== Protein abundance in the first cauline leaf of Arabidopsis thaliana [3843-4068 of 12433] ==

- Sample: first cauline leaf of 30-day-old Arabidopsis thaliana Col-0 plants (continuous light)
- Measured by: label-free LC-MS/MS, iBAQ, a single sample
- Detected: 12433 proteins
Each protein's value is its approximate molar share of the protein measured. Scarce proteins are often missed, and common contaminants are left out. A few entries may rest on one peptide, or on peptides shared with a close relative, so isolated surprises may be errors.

- EIF2A – Eukaryotic translation initiation factor 2 subunit alpha — 17 ppm
- HSP90-4 – Heat shock protein 90-4 — 17 ppm
- PBB2 – Proteasome subunit beta type-7-B — 17 ppm
- At2g03420 – Uncharacterized protein At2g03420 — 17 ppm
- MSSP2 – Monosaccharide-sensing protein 2 — 17 ppm
- TCX5 – Protein tesmin/TSO1-like CXC 5 — 17 ppm
- At4g38550 – Phospholipase-like protein (PEARLI 4) family protein — 17 ppm
- AT3G13000 — 17 ppm
- At4g29700 – Uncharacterized protein — 17 ppm
- At5g37475 – Eukaryotic translation initiation factor 3 subunit J — 17 ppm
- At4g34412 – At4g34412 — 17 ppm
- QQT2 – GPN-loop GTPase QQT2 — 17 ppm
- MO2 – Monooxygenase 2 — 17 ppm
- FTSHI5 – Probable inactive ATP-dependent zinc metalloprotease FTSHI 5, chloroplastic — 17 ppm
- At4g13180 – Uncharacterized protein — 17 ppm
- DEX1 – Protein DEFECTIVE IN EXINE FORMATION 1 — 17 ppm
- HRD3A – ERAD-associated E3 ubiquitin-protein ligase component HRD3A — 17 ppm
- At1g14270 – CAAX amino terminal protease family protein — 17 ppm
- At1g32410 – Vacuolar protein sorting-associated protein 55 homolog — 17 ppm
- AIG2A – Protein AIG2 A — 17 ppm
- ATS3B – Embryo-specific protein ATS3B — 17 ppm
- At5g47540 – Putative MO25-like protein At5g47540 — 17 ppm
- NRPB11 – DNA-directed RNA polymerases II, IV and V subunit 11 — 17 ppm
- TUBG1 – Tubulin gamma-1 chain — 17 ppm
- CRWN4 – Protein CROWDED NUCLEI 4 — 17 ppm
- LSM4 – Sm-like protein LSM4 — 17 ppm
- At1g04970 – Putative BPI/LBP family protein At1g04970 — 17 ppm
- At2g47850 – Zinc finger CCCH domain-containing protein 32 — 17 ppm
- At5g14170 – SWI/SNF complex component SNF12 homolog — 17 ppm
- AT3G54200 — 17 ppm
- STR4A – Rhodanese-like domain-containing protein 4A, chloroplastic — 17 ppm
- PLT5 – Polyol transporter 5 — 17 ppm
- TUBB1 – Tubulin beta-1 chain — 17 ppm
- At5g03610 – GDSL esterase/lipase At5g03610 — 17 ppm
- TBL37 – Protein trichome birefringence-like 37 — 17 ppm
- FLA16 – Fasciclin-like arabinogalactan protein 16 — 17 ppm
- RABA1F – Ras-related protein RABA1f — 17 ppm
- CYP94D2 — 17 ppm
- GSTL1 – Glutathione S-transferase L1 — 17 ppm
- HEMA2 – Glutamyl-tRNA reductase 2, chloroplastic — 17 ppm
- PTAC12 – Protein PLASTID TRANSCRIPTIONALLY ACTIVE 12, chloroplastic — 17 ppm
- At5g67130 – PI-PLC X domain-containing protein At5g67130 — 17 ppm
- CUL1 – Cullin-1 — 17 ppm
- At1g15060 – Alpha/beta hydrolase family protein — 17 ppm
- NUP155 – Nuclear pore complex protein NUP155 — 17 ppm
- DRP3A – Dynamin-related protein 3A — 17 ppm
- PME25 – Probable pectinesterase/pectinesterase inhibitor 25 — 17 ppm
- At5g09620 – Octicosapeptide/Phox/Bem1p family protein — 17 ppm
- NSP4 – Thiohydroximate-O-sulfate sulfur/sulfate-lyase (nitrile-forming) NSP4 — 17 ppm
- IPI:F1 — 17 ppm
- At3g21140 – Pyridoxamine 5'-phosphate oxidase family protein — 17 ppm
- At2g35830 – AT2G35830 protein — 17 ppm
- SPD1 – Protein SEEDLING PLASTID DEVELOPMENT 1 — 17 ppm
- At1g15125 – S-adenosyl-L-methionine-dependent methyltransferases superfamily protein — 17 ppm
- At1g76870 – (thale cress) hypothetical protein — 17 ppm
- U2AF65B – Splicing factor U2af large subunit B — 17 ppm
- DRP2A – Dynamin-2A — 17 ppm
- TMK4 – Receptor-like kinase TMK4 — 17 ppm
- At2g20940 – DUF1279 domain-containing protein — 17 ppm
- At4g03020 – Transducin family protein — 17 ppm
- At2g44525 – NADH dehydrogenase [ubiquinone] 1 alpha subcomplex assembly factor 3 — 17 ppm
- At1g76590 – AT1G76590 protein — 17 ppm
- CML42 – Calcium-binding protein CML42 — 17 ppm
- At3g05600 – soluble epoxide hydrolase — 17 ppm
- At1g80930 – At1g80930/F23A5_23 — 17 ppm
- MAEA – Protein MAEA homolog — 17 ppm
- At1g18440 – Peptidyl-tRNA hydrolase, chloroplastic — 17 ppm
- P67 – Pentatricopeptide repeat-containing protein At4g16390, chloroplastic — 17 ppm
- CYB561A – Transmembrane ascorbate ferrireductase 1 — 17 ppm
- SR – Serine racemase — 17 ppm
- At2g43235 – Phosphoribosylformylglycinamidine synthase — 17 ppm
- TOM6 – Mitochondrial import receptor subunit TOM6 homolog — 17 ppm
- RH20 – DEAD-box ATP-dependent RNA helicase 20 — 17 ppm
- CYP89A2 – Cytochrome P450 89A2 — 17 ppm
- ABH1 – Nuclear cap-binding protein subunit 1 — 17 ppm
- LIP5 – Protein HOMOLOG OF MAMMALIAN LYST-INTERACTING PROTEIN 5 — 17 ppm
- At3g03920 – Putative H/ACA ribonucleoprotein complex subunit 1-like protein 1 — 17 ppm
- NHX1 – Sodium/hydrogen exchanger 1 — 17 ppm
- AT5G22460 — 17 ppm
- RAR1 – Cysteine and histidine-rich domain-containing protein RAR1 — 17 ppm
- TOM20-3 – Mitochondrial import receptor subunit TOM20-3 — 17 ppm
- LUT2 – Lycopene epsilon cyclase, chloroplastic — 17 ppm
- At1g06550 – 3-hydroxyisobutyryl-CoA hydrolase-like protein 5 — 17 ppm
- PBC2 – Proteasome subunit beta type-3-B — 17 ppm
- UGT85A2 – UDP-glycosyltransferase 85A2 — 17 ppm
- ACT11 – Actin-11 — 17 ppm
- At3g45050 – At3g45050 — 17 ppm
- At4g23620 – Ribosomal protein L25/Gln-tRNA synthetase, anti-codon-binding domain-containing protein — 17 ppm
- DCI1 – Delta(3,5)-Delta(2,4)-dienoyl-CoA isomerase, peroxisomal — 17 ppm
- KAS – 3-oxoacyl-[acyl-carrier-protein] synthase, mitochondrial — 17 ppm
- At5g23535 – (thale cress) hypothetical protein — 17 ppm
- LACS1 – Long chain acyl-CoA synthetase 1 — 17 ppm
- CABIN1 – Calcineurin-binding protein 1 — 17 ppm
- AT5G15802 — 17 ppm
- At1g05270 – (thale cress) hypothetical protein — 17 ppm
- RPS15D – Small ribosomal subunit protein uS19x — 17 ppm
- AT4G14420 — 17 ppm
- ENT1 – Equilibrative nucleotide transporter 1 — 17 ppm
- At1g66940 – non-specific serine/threonine protein kinase — 17 ppm
- POT3 – Potassium transporter 3 — 17 ppm
- ACA2 – Calcium-transporting ATPase 2, plasma membrane-type — 17 ppm
- NUP62 – Nuclear pore complex protein NUP62 — 17 ppm
- AOX1A – Ubiquinol oxidase 1a, mitochondrial — 17 ppm
- PER50 – Peroxidase 50 — 17 ppm
- AT4G21445 — 17 ppm
- At1g54790 – GDSL esterase/lipase At1g54790 — 17 ppm
- At5g16870 – peptidyl-tRNA hydrolase — 17 ppm
- At1g16860 – Uncharacterized membrane protein At1g16860 — 17 ppm
- ARL8C – ADP-ribosylation factor-like protein 8c — 17 ppm
- RACK1B – Small ribosomal subunit protein RACK1y — 17 ppm
- ycf2-A – Protein Ycf2 — 17 ppm
- VHA-G2 – V-type proton ATPase subunit G2 — 17 ppm
- APL2 – Glucose-1-phosphate adenylyltransferase large subunit 2, chloroplastic — 17 ppm
- ENODL1 – Early nodulin-like protein 1 — 17 ppm
- At3g07568 – (thale cress) hypothetical protein — 17 ppm
- At2g25800 – (thale cress) hypothetical protein — 16 ppm
- FREE1 – Protein FREE1 — 16 ppm
- VTI11 – Vesicle transport v-SNARE 11 — 16 ppm
- TIC22L – Protein TIC 22-like, chloroplastic — 16 ppm
- At2g28430 – At2g28430/T1B3.5 — 16 ppm
- UPL2 – E3 ubiquitin-protein ligase UPL2 — 16 ppm
- HIPL2 – HIPL2 protein — 16 ppm
- WLIM2B – LIM domain-containing protein WLIM2b — 16 ppm
- RNS2 – Ribonuclease 2 — 16 ppm
- MOS11 – Protein MODIFIER OF SNC1 11 — 16 ppm
- UGT72B2 – UDP-glycosyltransferase 72B2 — 16 ppm
- ATJ13 – Chaperone protein dnaJ 13 — 16 ppm
- ERF1-1 – Eukaryotic peptide chain release factor subunit 1-1 — 16 ppm
- CRR42 – Protein CHLORORESPIRATORY REDUCTION 42, chloroplastic — 16 ppm
- At4g26160 – Thioredoxin-like 2-1, chloroplastic — 16 ppm
- FTSHI3 – Probable inactive ATP-dependent zinc metalloprotease FTSHI 3, chloroplastic — 16 ppm
- At5g44410 – Berberine bridge enzyme-like 27 — 16 ppm
- LSM6B – Sm-like protein LSM36B — 16 ppm
- At1g03350 – BSD domain-containing protein — 16 ppm
- LARP6B – La-related protein 6B — 16 ppm
- EMB260 — 16 ppm
- At1g50575 – (thale cress) hypothetical protein — 16 ppm
- At3g60910 – S-adenosyl-L-methionine-dependent methyltransferases superfamily protein — 16 ppm
- COG5 – Conserved oligomeric Golgi complex subunit 5 — 16 ppm
- CRK17 – Cysteine-rich receptor-like protein kinase 17 — 16 ppm
- At1g44920 – T12C22.21 protein — 16 ppm
- VIP2 – Inositol hexakisphosphate and diphosphoinositol-pentakisphosphate kinase VIP2 — 16 ppm
- At5g56900 – Zinc finger CCCH domain-containing protein 64 — 16 ppm
- TTM1 – Inorganic pyrophosphatase TTM1 — 16 ppm
- At5g44390 – Berberine bridge enzyme-like 25 — 16 ppm
- At1g19880 – Regulator of chromosome condensation (RCC1) family protein — 16 ppm
- At4g04320 – Malonyl-CoA decarboxylase family protein — 16 ppm
- At1g72175 – E3 ubiquitin-protein ligase RNF170-like protein (DUF 1232) — 16 ppm
- ECH – Golgi apparatus membrane protein-like protein ECHIDNA — 16 ppm
- At3g28040 – Probably inactive leucine-rich repeat receptor-like protein kinase At3g28040 — 16 ppm
- At4g25770 – (thale cress) hypothetical protein — 16 ppm
- WDL5 – Protein WVD2-like 5 — 16 ppm
- VHA-d1 – V-type proton ATPase subunit d1 — 16 ppm
- At5g14720 – Uncharacterized protein At5g14720 — 16 ppm
- DF1 – Trihelix transcription factor DF1 — 16 ppm
- NHX6 – Sodium/hydrogen exchanger 6 — 16 ppm
- PDIL5-1 – Protein disulfide-isomerase 5-1 — 16 ppm
- At5g15870 – glucan endo-1,3-beta-D-glucosidase — 16 ppm
- BAG4 – BAG family molecular chaperone regulator 4 — 16 ppm
- NAGLU – Alpha-N-acetylglucosaminidase — 16 ppm
- SMXL2 – Protein SMAX1-LIKE 2 — 16 ppm
- BAHD1 – BAHD acyltransferase At5g47980 — 16 ppm
- AP3M – AP-3 complex subunit mu — 16 ppm
- TPR4 – Topless-related protein 4 — 16 ppm
- PXN – Peroxisomal nicotinamide adenine dinucleotide carrier — 16 ppm
- CYP71B20 – Cytochrome P450 71B20 — 16 ppm
- NRPB1 – DNA-directed RNA polymerase II subunit RPB1 — 16 ppm
- NRPB2 – DNA-directed RNA polymerase II subunit 2 — 16 ppm
- At2g32160 – carnosine N-methyltransferase — 16 ppm
- CYP71 – Peptidyl-prolyl cis-trans isomerase CYP71 — 16 ppm
- At5g58100 – Transmembrane protein — 16 ppm
- At3g27930 – Beta-galactosidase — 16 ppm
- DXS – 1-deoxy-D-xylulose-5-phosphate synthase, chloroplastic — 16 ppm
- CCR4-1 – Carbon catabolite repressor protein 4 homolog 1 — 16 ppm
- BSK8 – Serine/threonine-protein kinase BSK8 — 16 ppm
- LACS3 – Long chain acyl-CoA synthetase 3 — 16 ppm
- At1g60690 – Probable aldo-keto reductase 3 — 16 ppm
- At4g01650 – Polyketide cyclase / dehydrase and lipid transport protein — 16 ppm
- GRF5 – 14-3-3-like protein GF14 upsilon — 16 ppm
- VPS51 – Vacuolar protein sorting-associated protein 51 homolog — 16 ppm
- GEM – GLABRA2 expression modulator — 16 ppm
- IBR5 – Protein-tyrosine-phosphatase IBR5 — 16 ppm
- AHP2 – Histidine-containing phosphotransfer protein 2 — 16 ppm
- At4g08350 – Putative transcription elongation factor SPT5 homolog 1 — 16 ppm
- At5g35180 – ENHANCED DISEASE RESISTANCE protein (DUF1336) — 16 ppm
- CALS10 – Callose synthase 10 — 16 ppm
- At4g33625 – At4g33625 — 16 ppm
- At2g33630 – 3-beta hydroxysteroid dehydrogenase/isomerase domain-containing protein — 16 ppm
- DAPB2 – 4-hydroxy-tetrahydrodipicolinate reductase 2, chloroplastic — 16 ppm
- HNL – Alpha-hydroxynitrile lyase — 16 ppm
- SRP9 – Signal recognition particle 9 kDa protein — 16 ppm
- MNS1 – Mannosyl-oligosaccharide 1,2-alpha-mannosidase MNS1 — 16 ppm
- At3g16230 – AT3G16230 protein — 16 ppm
- TAAC – Thylakoid ADP,ATP carrier protein, chloroplastic — 16 ppm
- rpoC2 – DNA-directed RNA polymerase subunit beta'' — 16 ppm
- CBSCBSPB1 – CBS domain-containing protein CBSCBSPB1 — 16 ppm
- PP16-1 – 16 kDa phloem protein 1 — 16 ppm
- At1g07360 – Zinc finger CCCH domain-containing protein 4 — 16 ppm
- JJJ1 – DNAJ protein JJJ1 homolog — 16 ppm
- AT1G48550 — 16 ppm
- TBL40 – Protein trichome birefringence-like 40 — 16 ppm
- AGD12 – ADP-ribosylation factor GTPase-activating protein AGD12 — 16 ppm
- At5g14680 – Adenine nucleotide alpha hydrolases-like superfamily protein — 16 ppm
- At1g28150 – UPF0426 protein At1g28150, chloroplastic — 16 ppm
- At1g64950 – Cytochrome P450 — 16 ppm
- AK3 – Aspartokinase 3, chloroplastic — 16 ppm
- At4g31170 – non-specific serine/threonine protein kinase — 16 ppm
- IQD28 – Protein IQ-DOMAIN 28 — 16 ppm
- At4g31490 – Coatomer subunit beta-2 — 16 ppm
- FTSHI1 – Probable inactive ATP-dependent zinc metalloprotease FTSHI 1, chloroplastic — 16 ppm
- NUA – Nuclear-pore anchor — 16 ppm
- FER – Receptor-like protein kinase FERONIA — 16 ppm
- PAP17 – Purple acid phosphatase 17 — 16 ppm
- ISE2 – DExH-box ATP-dependent RNA helicase DExH15 chloroplastic — 16 ppm
- At1g13820 – Alpha/beta-Hydrolases superfamily protein — 16 ppm
- RABD1 – Ras-related protein RABD1 — 16 ppm
- At5g61220 – (thale cress) hypothetical protein — 16 ppm
- At4g34730 – Probable ribosome-binding factor A, chloroplastic — 16 ppm
- NAT3 – Nucleobase-ascorbate transporter 3 — 16 ppm
- At2g43780 – At2g43780/F18O19.11 — 16 ppm
- At1g78200 – Probable protein phosphatase 2C 17 — 16 ppm
- At2g20390 – Cytochrome oxidase complex assembly protein — 16 ppm
- TGD4 – Protein TRIGALACTOSYLDIACYLGLYCEROL 4, chloroplastic — 16 ppm
- ERABP1 – Auxin-binding protein 1 — 16 ppm
- At2g39270 – Probable adenylate kinase 6, chloroplastic — 16 ppm
- At1g71750 – Hypoxanthine phosphoribosyltransferase — 15 ppm